# TG 18:1_18:1_22:6

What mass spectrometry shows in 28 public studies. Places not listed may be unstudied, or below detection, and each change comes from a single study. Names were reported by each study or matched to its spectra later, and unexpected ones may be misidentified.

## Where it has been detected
* liver (Mus musculus): 5 studies
* blood plasma (Homo sapiens): 3 studies
* blood serum (Homo sapiens): 2 studies
* blood plasma (Mus musculus): 2 studies
* cultured cells (Emiliania huxleyi): 1 study
* cultured cells (Emiliania huxleyi with Emiliania huxleyi virus): 1 study
* peripheral blood mononuclear cells (Homo sapiens): 1 study
* colorectal tumor (Homo sapiens): 1 study
* LIM1215 cells (Homo sapiens): 1 study
* gingiva (Homo sapiens): 1 study
* HepG2 cells (Homo sapiens): 1 study
* OVCAR-8 cells (Homo sapiens): 1 study
* 786-O cells (Homo sapiens): 1 study
* skin wound (Mus musculus): 1 study
* skin (Mus musculus): 1 study
* hepatocytes (Mus musculus): 1 study
* milk (Mus musculus): 1 study
* renal proximal tubule cells (Mus musculus): 1 study
* brain (Mus musculus): 1 study
* heart (Mus musculus): 1 study
* testis (Mus musculus): 1 study
* retina (Mus musculus): 1 study
* liver (Sus scrofa): 1 study

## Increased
* brain hemisphere of adult male mice; transient MCAO (5 days, control liposomes) vs sham: 2.3x (n=5)
* interscapular brown adipose tissue of mice; high-MUFA diet vs low-fat diet, both at room temperature: 2.4x (n=5)
* human HepG2 hepatoma cells; palmitate (0.25 mM, 24 h) vs untreated: 1.6x (n=3)
* early milk (lactation days 1-3 composite) of mouse dams; maternal MASLD with resilient litters vs control dams: 1.6x (n=18)
* human OVCAR-8 ovarian carcinoma cells; MMD knockout vs non-targeting control: 2.4x (n=3)

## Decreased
* brain hemisphere of adult male mice; clodronate liposomes vs control liposomes, both 5 days after transient MCAO: 1.9x (n=5)